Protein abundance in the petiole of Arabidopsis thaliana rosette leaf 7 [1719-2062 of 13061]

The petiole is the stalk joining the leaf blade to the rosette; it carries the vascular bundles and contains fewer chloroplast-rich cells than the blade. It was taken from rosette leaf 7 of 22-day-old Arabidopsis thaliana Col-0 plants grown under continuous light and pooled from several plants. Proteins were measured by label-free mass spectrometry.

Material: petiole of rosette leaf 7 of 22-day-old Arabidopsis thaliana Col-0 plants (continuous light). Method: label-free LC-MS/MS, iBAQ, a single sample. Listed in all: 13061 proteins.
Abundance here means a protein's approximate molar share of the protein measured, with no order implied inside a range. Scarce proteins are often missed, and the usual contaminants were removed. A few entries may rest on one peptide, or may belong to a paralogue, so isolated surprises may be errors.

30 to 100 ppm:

| Gene | Name |
| --- | --- |
| 4CLL5 | Peroxisomal OPC-8:0-CoA ligase 1 |
| AAO | L-ascorbate oxidase |
| ABCF4 | ABC transporter F family member 4 |
| ACBP4 | Acyl-CoA-binding domain-containing protein 4 |
| ACLA-1 | ATP-citrate synthase alpha chain protein 1 |
| AGAL3 | Alpha-galactosidase 3 |
| AHA11 | ATPase 11, plasma membrane-type |
| AHA2 | ATPase 2, plasma membrane-type |
| AHA3 | ATPase 3, plasma membrane-type |
| AIG2A | Protein AIG2 A |
| AIG2LB | AIG2-like protein B |
| ALDH2B7 | Aldehyde dehydrogenase family 2 member B7, mitochondrial |
| ALDH3H1 | Aldehyde dehydrogenase family 3 member H1 |
| ALPHAC-AD | AP-2 complex subunit alpha-2 |
| AP1M2 | AP-1 complex subunit mu-2 |
| APK2 | Adenylyl-sulfate kinase 2, chloroplastic |
| ARGAH1 | Arginase 1, mitochondrial |
| ARP4 | Actin-related protein 4 |
| ASA1 | Anthranilate synthase alpha subunit 1, chloroplastic |
| AT1G03220 |  |
| At1g06650 | 1-aminocyclopropane-1-carboxylate oxidase homolog 3 |
| At1g07440 | Tropinone reductase homolog At1g07440 |
| At1g11360 | UspA domain-containing protein |
| At1g14640 | SWAP (Suppressor-of-White-APricot)/surp domain-containing protein |
| At1g21350 | At1g21350 |
| At1g21680 | DPP6 N-terminal domain-like protein |
| At1g22280 | Probable protein phosphatase 2C 9 |
| At1g22410 | Phospho-2-dehydro-3-deoxyheptonate aldolase |
| At1g22430 | Alcohol dehydrogenase-like 1 |
| At1g23130 | At1g23130/T26J12_10 |
| At1g26550 | Peptidyl-prolyl cis-trans isomerase |
| At1g27090 | (thale cress) hypothetical protein |
| At1g31160 | HINT 2 |
| At1g32220 | Uncharacterized protein At1g32220, chloroplastic |
| At1g33040 | Nascent polypeptide-associated complex subunit alpha-like protein 5 |
| At1g33600 | Leucine-rich repeat (LRR) family protein |
| At1g47710 | Serpin-ZX |
| At1g52670 | (thale cress) hypothetical protein |
| At1g52730 | Serine-threonine kinase receptor-associated protein |
| At1g54500 | At1g54500/F20D21_31 |
| At1g55450 | S-adenosyl-L-methionine-dependent methyltransferases superfamily protein |
| At1g60420 | Probable nucleoredoxin 1 |
| At1g63660 | GMP synthase [glutamine-hydrolyzing] |
| At1g66130 | NAD(P)-binding Rossmann-fold superfamily protein |
| At1g68300 | (thale cress) hypothetical protein |
| At1g71950 | Inhibitor I9 domain-containing protein |
| At1g72230 | (thale cress) hypothetical protein |
| At1g74260 | Probable phosphoribosylformylglycinamidine synthase, chloroplastic/mitochondrial |
| At1g75300 | At1g75300 |
| At1g76010 | Uncharacterized protein At1g76010 |
| At1g77060 | Carboxyvinyl-carboxyphosphonate phosphorylmutase, chloroplastic |
| At1g79010 | NADH dehydrogenase [ubiquinone] iron-sulfur protein 8-A, mitochondrial |
| At2g03980 | GDSL esterase/lipase At2g03980 |
| AT2G04039 |  |
| At2g17340 | Damage-control phosphatase At2g17340 |
| At2g17695 | UPF0548 protein At2g17695 |
| At2g20490 | H/ACA ribonucleoprotein complex subunit 3-like protein |
| At2g21960 | Expressed protein |
| At2g25830 | Probable transcriptional regulatory protein At2g25830 |
| At2g25970 | K Homology domain-containing protein |
| At2g31490 | At2g31490 |
| At2g32170 | Uncharacterized protein At2g32170 |
| At2g33220 | NADH dehydrogenase [ubiquinone] 1 alpha subcomplex subunit 13-B |
| At2g33590 | CRL1 |
| At2g34040 | Apoptosis inhibitory protein 5 (API5) |
| At2g34250 | AT2G34250 protein |
| At2g36835 | (thale cress) hypothetical protein |
| At2g37500 | Arginine biosynthesis bifunctional protein ArgJ, chloroplastic |
| At2g39960 | Signal peptidase complex subunit 2 |
| At2g41960 | Uncharacterized protein At2g41960 |
| At2g43945 | Cysteine sulfinate desulfinase/cysteine desulfurase and related enzymes |
| At2g46540 | At2g46540/F11C10.23 |
| At3g03920 | Putative H/ACA ribonucleoprotein complex subunit 1-like protein 1 |
| AT3G05000 |  |
| At3g06035 | Uncharacterized GPI-anchored protein At3g06035 |
| At3g11400 | Eukaryotic translation initiation factor 3 subunit like protein |
| At3g12050 | Uncharacterized protein At3g12050 |
| At3g12345 | (thale cress) hypothetical protein |
| At3g13560 | Glucan endo-1,3-beta-glucosidase 4 |
| At3g13860 | Chaperonin CPN60-like 2, mitochondrial |
| At3g15260 | Probable protein phosphatase 2C 39 |
| At3g17930 | DAC |
| At3g18860 | Transducin family protein / WD-40 repeat family protein |
| At3g27570 | AT3g27570/MMJ24_12 |
| At3g28220 | AT3g28220/T19D11_3 |
| AT3G48720 |  |
| At3g50390 | At3g50390 |
| At3g51000 | soluble epoxide hydrolase |
| At3g51140 | DnaJ (DUF3353) |
| At3g52990 | Pyruvate kinase |
| At3g53970 | Probable proteasome inhibitor |
| At3g55140 | Pectate lyase |
| At3g59840 | Allyl alcohol dehydrogenase-like protein |
| AT3G59870 |  |
| At3g61260 | Uncharacterized protein At3g61260 |
| At3g62360 | Uncharacterized protein At3g62360 |
| At4g00165 | Putative lipid-binding protein At4g00165 |
| At4g02340 | soluble epoxide hydrolase |
| At4g08240 | At4g08240 |
| At4g11175 | Translation initiation factor IF-1, chloroplastic |
| AT4G16060 |  |
| At4g17560 | Large ribosomal subunit protein bL19cz |
| AT4G17720 |  |
| At4g20830 | Berberine bridge enzyme-like 19 |
| At4g21105 | Cytochrome-c oxidase/ electron carrier |
| At4g21620 | (thale cress) hypothetical protein |
| AT4G23820 |  |
| At4g27700 | Rhodanese-like domain-containing protein 14, chloroplastic |
| At4g28400 | Probable protein phosphatase 2C 58 |
| At4g30220 | Probable small nuclear ribonucleoprotein F |
| At4g30310 | FGGY carbohydrate kinase domain-containing protein |
| At4g31790 | Probable diphthine methyl ester synthase |
| At4g33360 | Uncharacterized protein At4g33360 |
| At4g33640 | Costars family protein At4g33640 |
| At4g36750 | Probable NAD(P)H dehydrogenase (quinone) FQR1-like 2 |
| At4g37550 | Acetamidase/Formamidase family protein |
| AT4G38810 |  |
| At4g39150 | AT4g39150/T22F8_50 |
| At5g04830 | (thale cress) hypothetical protein |
| At5g08100 | Isoaspartyl peptidase/L-asparaginase 1 |
| AT5G08540 |  |
| At5g08650 | Translation factor GUF1 homolog, chloroplastic |
| At5g11810 | Uncharacterized protein |
| At5g12110 | Elongation factor 1-beta 1 |
| At5g12950 | Proline-tRNA ligase (DUF1680) |
| At5g17000 | 2-alkenal reductase [NAD(P)(+)] |
| At5g19860 | Uncharacterized protein |
| At5g21060 | Homoserine dehydrogenase |
| At5g21105 | L-ascorbate oxidase |
| At5g24690 | Uncharacterized protein At5g24690 |
| At5g35170 | Adenylate kinase 5, chloroplastic |
| AT5G36210 |  |
| At5g38830 | Cysteine--tRNA ligase 2, cytoplasmic |
| At5g42850 | Thioredoxin-like protein Clot |
| AT5G43960 |  |
| At5g45170 | Haloacid dehalogenase-like hydrolase (HAD) superfamily protein |
| At5g48220 | indole-3-glycerol-phosphate synthase |
| At5g48480 | Uncharacterized protein At5g48480 |
| At5g48790 | LOW PSII ACCUMULATION protein (DUF1995) |
| At5g52190 | At5g52190 |
| At5g53850 | Probable bifunctional methylthioribulose-1-phosphate dehydratase/enolase-phosphatase E1 |
| At5g57040 | VOC domain-containing protein |
| At5g58490 | NAD-dependent epimerase/dehydratase domain-containing protein |
| At5g61510 | Probable quinone oxidoreductase |
| At5g65750 | 2-oxoglutarate dehydrogenase, E1 component |
| At5g66720 | Probable protein phosphatase 2C 80 |
| At5g67150 | HXXXD-type acyl-transferase family protein |
| ATARFC1 |  |
| ATS3A | Embryo-specific protein ATS3A |
| AXS1 | UDP-D-apiose/UDP-D-xylose synthase 1 |
| BAM2 | Beta-amylase 2, chloroplastic |
| BASS2 | Sodium/pyruvate cotransporter BASS2, chloroplastic |
| BCA5 | Beta carbonic anhydrase 5, chloroplastic |
| BGAL10 | Beta-galactosidase 10 |
| BGLU42 | Beta-glucosidase 42 |
| BPA1 | Binding partner of ACD11 1 |
| CAO | Signal recognition particle 43 kDa protein, chloroplastic |
| CAS1 | Cycloartenol synthase |
| CATHB3 | Cathepsin B-like protease 3 |
| CBF5 | H/ACA ribonucleoprotein complex subunit 4 |
| CDI | Protein CDI |
| CDKA-1 | Cyclin-dependent kinase A-1 |
| CER26 | Protein ECERIFERUM 26 |
| CHI3 | Probable chalcone--flavanone isomerase 3 |
| CHY1 | 3-hydroxyisobutyryl-CoA hydrolase 1 |
| CIP1 | COP1-interactive protein 1 |
| CLPP2 | ATP-dependent Clp protease proteolytic subunit 2, mitochondrial |
| CLPP3 | ATP-dependent Clp protease proteolytic subunit 3, chloroplastic |
| CLPR1 | ATP-dependent Clp protease proteolytic subunit-related protein 1, chloroplastic |
| COX15 | Heme A synthase COX15 |
| CP12-2 | Calvin cycle protein CP12-2, chloroplastic |
| CPN10-1 | 10 kDa chaperonin 1, chloroplastic |
| CPSF100 | Cleavage and polyadenylation specificity factor subunit 2 |
| CRK9 | Putative cysteine-rich receptor-like protein kinase 9 |
| CRRSP38 | Cysteine-rich repeat secretory protein 38 |
| CSN5A | COP9 signalosome complex subunit 5a |
| CURT1C | Protein CURVATURE THYLAKOID 1C, chloroplastic |
| CUT1 | 3-ketoacyl-CoA synthase 6 |
| CXE7 | Probable carboxylesterase 7 |
| CYCLASE3 | Cyclase-like protein 3 |
| CYP18-2 | Peptidyl-prolyl cis-trans isomerase CYP18-2 |
| CYP26-2 | Peptidyl-prolyl cis-trans isomerase CYP26-2, chloroplastic |
| CYP71B7 | Cytochrome P450 71B7 |
| CYTB5-B | Cytochrome b5 isoform B |
| DDI1 | Protein DNA-DAMAGE INDUCIBLE 1 |
| DEK3 | DEK domain-containing chromatin-associated protein 3 |
| DJ1E | DJ-1 protein homolog E |
| DPE1 | 4-alpha-glucanotransferase DPE1, chloroplastic/amyloplastic |
| DRT100 | DNA damage-repair/toleration protein DRT100 |
| DSP4 | Phosphoglucan phosphatase DSP4, chloroplastic |
| EDD1 | Glycine--tRNA ligase, chloroplastic/mitochondrial 2 |
| EGY2 | Probable zinc metalloprotease EGY2, chloroplastic |
| ELF5A-3 | Eukaryotic translation initiation factor 5A-3 |
| EXLB1 | Expansin-like B1 |
| FAH | Fumarylacetoacetase |
| FAP3 | Fatty-acid-binding protein 3, chloroplastic |
| FAX1 | Protein FATTY ACID EXPORT 1, chloroplastic |
| FAX3 | Protein FATTY ACID EXPORT 3, chloroplastic |
| FIP1 | GEM-like protein 1 |
| FKBP15-1 | Peptidyl-prolyl cis-trans isomerase FKBP15-1 |
| FMT | Clustered mitochondria protein |
| G6PD1 | Glucose-6-phosphate 1-dehydrogenase 1, chloroplastic |
| GAE6 | UDP-glucuronate 4-epimerase 6 |
| GC1 | Epimerase family protein SDR39U1 homolog, chloroplastic |
| GER1 | GDP-L-fucose synthase 1 |
| GET3A | ATPase GET3A |
| GGT1 | Glutathione hydrolase 1 |
| GLDH | L-galactono-1,4-lactone dehydrogenase, mitochondrial |
| GLN1-1 | Glutamine synthetase cytosolic isozyme 1-1 |
| GLTP1 | Glycolipid transfer protein 1 |
| GPAT4 | Glycerol-3-phosphate 2-O-acyltransferase 4 |
| GPX5 | Probable glutathione peroxidase 5 |
| GSTF12 | Glutathione S-transferase F12 |
| GSTT1 | Glutathione S-transferase T1 |
| GSTU27 | Glutathione S-transferase U27 |
| GYRBM | DNA gyrase subunit B, mitochondrial |
| HEXO1 | Beta-hexosaminidase 1 |
| HOP1 | Hsp70-Hsp90 organizing protein 1 |
| IMDH2 | 3-isopropylmalate dehydrogenase 2, chloroplastic |
| IMDH3 | 3-isopropylmalate dehydrogenase 3, chloroplastic |
| ISPD | 2-C-methyl-D-erythritol 4-phosphate cytidylyltransferase, chloroplastic |
| ISPE | 4-diphosphocytidyl-2-C-methyl-D-erythritol kinase, chloroplastic |
| KDSB | 3-deoxy-manno-octulosonate cytidylyltransferase, mitochondrial |
| KEA1 | K(+) efflux antiporter 1, chloroplastic |
| KLCR1 | Protein KINESIN LIGHT CHAIN-RELATED 1 |
| KOR | Endoglucanase 25 |
| LACS6 | Long chain acyl-CoA synthetase 6, peroxisomal |
| LACS9 | Long chain acyl-CoA synthetase 9, chloroplastic |
| LCB1 | Long chain base biosynthesis protein 1 |
| LIL3.1 | Light-harvesting complex-like protein 3 isotype 1, chloroplastic |
| LSH10 | Protein LIGHT-DEPENDENT SHORT HYPOCOTYLS 10 |
| LSM3B | Sm-like protein LSM3B |
| LTD | Protein LHCP TRANSLOCATION DEFECT |
| LTPG13 | Non-specific lipid transfer protein GPI-anchored 13 |
| LTPG31 | Non-specific lipid transfer protein GPI-anchored 31 |
| LYM2 | LysM domain-containing GPI-anchored protein 2 |
| MENB | 1,4-dihydroxy-2-naphthoyl-CoA synthase, peroxisomal |
| MFP2 | Peroxisomal fatty acid beta-oxidation multifunctional protein MFP2 |
| Mge2 | GrpE protein homolog 2, mitochondrial |
| MIC10 | MICOS complex subunit MIC10 |
| MIC60 | MICOS complex subunit MIC60, mitochondrial |
| MORF8 | Multiple organellar RNA editing factor 8, chloroplastic/mitochondrial |
| MPK4 | Mitogen-activated protein kinase 4 |
| MPK6 | Mitogen-activated protein kinase 6 |
| MRS2-11 | Magnesium transporter MRS2-11, chloroplastic |
| NAP1;3 | Nucleosome assembly protein 1;3 |
| ndhA | NAD(P)H-quinone oxidoreductase subunit 1, chloroplastic |
| ndhM | NAD(P)H-quinone oxidoreductase subunit M, chloroplastic |
| ndhS | NAD(P)H-quinone oxidoreductase subunit S, chloroplastic |
| NEET | CDGSH iron-sulfur domain-containing protein NEET |
| NSP5 | Thiohydroximate-O-sulfate sulfur/sulfate-lyase (nitrile-forming) NSP5 |
| NUDT1 | Nudix hydrolase 1 |
| ORP3C | Oxysterol-binding protein-related protein 3C |
| OVA3 | Glutamate--tRNA ligase, chloroplastic/mitochondrial |
| OVA9 | Glutamine--tRNA ligase, cytoplasmic |
| P4H5 | Prolyl 4-hydroxylase 5 |
| P5CSA | Delta-1-pyrroline-5-carboxylate synthase A |
| PAB | Protein IN CHLOROPLAST ATPASE BIOGENESIS, chloroplastic |
| PAP1 | Probable plastid-lipid-associated protein 1, chloroplastic |
| PBD1 | Proteasome subunit beta type-2-A |
| PCK1 | Phosphoenolpyruvate carboxykinase (ATP) 1 |
| PDIL1-3 | Protein disulfide isomerase-like 1-3 |
| PDS | 15-cis-phytoene desaturase, chloroplastic/chromoplastic |
| PDX2 | Probable pyridoxal 5'-phosphate synthase subunit PDX2 |
| PER23 | Peroxidase 23 |
| PFD2 | Prefoldin subunit 2 |
| PFK5 | ATP-dependent 6-phosphofructokinase 5, chloroplastic |
| PFP-BETA2 | Pyrophosphate--fructose 6-phosphate 1-phosphotransferase subunit beta 2 |
| PGD1 | 6-phosphogluconate dehydrogenase, decarboxylating 1, chloroplastic |
| PHB2 | Prohibitin-2, mitochondrial |
| PHOT1 | Phototropin-1 |
| PLDDELTA | Phospholipase D delta |
| PLGG1 | Plastidal glycolate/glycerate translocator 1, chloroplastic |
| PMK | Phosphomevalonate kinase, peroxisomal |
| PP2AA1 | Serine/threonine-protein phosphatase 2A 65 kDa regulatory subunit A alpha isoform |
| PP2AA2 | Serine/threonine-protein phosphatase 2A 65 kDa regulatory subunit A beta isoform |
| PPD4 | PsbP domain-containing protein 4, chloroplastic |
| PPD5 | PsbP domain-containing protein 5, chloroplastic |
| PRA1B1 | PRA1 family protein B1 |
| PRFB1 | Peptide chain release factor PrfB1, chloroplastic |
| PRP19B | Pre-mRNA-processing factor 19 homolog 2 |
| PSL4 | Glucosidase 2 subunit beta |
| PVA11 | Vesicle-associated protein 1-1 |
| PVA12 | Vesicle-associated protein 1-2 |
| PXM16 | Insulin-degrading enzyme-like 1, peroxisomal |
| RABA1B | Ras-related protein RABA1b |
| RABA2C | Ras-related protein RABA2c |
| RABF1 | Ras-related protein RABF1 |
| RAF1.2 | Rubisco accumulation factor 1.2, chloroplastic |
| RBP45A | Polyadenylate-binding protein RBP45A |
| RCE1 | NEDD8-conjugating enzyme Ubc12 |
| REC1 | Protein REDUCED CHLOROPLAST COVERAGE 1 |
| RGGB | RGG repeats nuclear RNA binding protein B |
| RGGC | RGG repeats nuclear RNA binding protein C |
| RGP5 | Probable UDP-arabinopyranose mutase 5 |
| ROS1 | DNA glycosylase/AP lyase ROS1 |
| RPL17 | Large ribosomal subunit protein bL17c |
| RPL29 | Large ribosomal subunit protein uL29c |
| RPL35B | Large ribosomal subunit protein uL29y |
| RPP1B | Large ribosomal subunit protein P1z |
| RPS15D | Small ribosomal subunit protein uS19x |
| RPS21C | Small ribosomal subunit protein eS21y |
| RPT5A | 26S proteasome regulatory subunit 6A homolog A |
| S-ACP-DES1 | Stearoyl-[acyl-carrier-protein] 9-desaturase 1, chloroplastic |
| SCPL26 | Serine carboxypeptidase-like 26 |
| SCPL8 | Serine carboxypeptidase-like 8 |
| SDR | Tropinone reductase homolog At2g29360 |
| SEC24A | Protein transport protein SEC24 A |
| SEC24B | Protein transport protein SEC24 B |
| SKL1 | Probable inactive shikimate kinase like 1, chloroplastic |
| SKP1A | SKP1-like protein 1A |
| SKP1B | SKP1-like protein 1B |
| SR34A | Serine/arginine-rich splicing factor SR34A |
| STN7 | Serine/threonine-protein kinase STN7, chloroplastic |
| STT3A | Dolichyl-diphosphooligosaccharide--protein glycosyltransferase subunit STT3A |
| TGD2 | Protein TRIGALACTOSYLDIACYLGLYCEROL 2, chloroplastic |
| TGD5 | Protein TRIGALACTOSYLDIACYLGLYCEROL 5, chloroplastic |
| TIM44-2 | Mitochondrial import inner membrane translocase subunit TIM44-2 |
| TL20.3 | Thylakoid lumenal protein TL20.3, chloroplastic |
| TMN11 | Transmembrane 9 superfamily member 11 |
| TOC159 | Translocase of chloroplast 159, chloroplastic |
| TOC34 | Translocase of chloroplast 34, chloroplastic |
| TOM40-1 | Mitochondrial import receptor subunit TOM40-1 |
| TRN1 | Transportin-1 |
| U2AF35A | Splicing factor U2af small subunit A |
| UBP12 | Ubiquitin C-terminal hydrolase 12 |
| UGD4 | UDP-glucose 6-dehydrogenase 4 |
| UGT75C1 | UDP-glycosyltransferase 75C1 |
| UGT79B3 | UDP-glycosyltransferase 79B3 |
| UGT89C1 | Flavonol 7-O-rhamnosyltransferase |
| UREG | Urease accessory protein G |
| UXS2 | UDP-glucuronic acid decarboxylase 2 |
| VHA-c''1 | V-type proton ATPase subunit c''1 |
| VIK | Serine/threonine-protein kinase VIK |
| VIPP1 | Membrane-associated protein VIPP1, chloroplastic |
| VLN3 | Villin-3 |
| VLN4 | Villin-4 |
| VPS26B | Vacuolar protein sorting-associated protein 26B |
| VSP2 | Vegetative storage protein 2 |
| WPP2 | WPP domain-containing protein 2 |
| Y3IP1 | Ycf3-interacting protein 1, chloroplastic |
| ycf3 | Photosystem I assembly protein Ycf3 |
| YCF37 |  |
| YKT61 | VAMP-like protein YKT61 |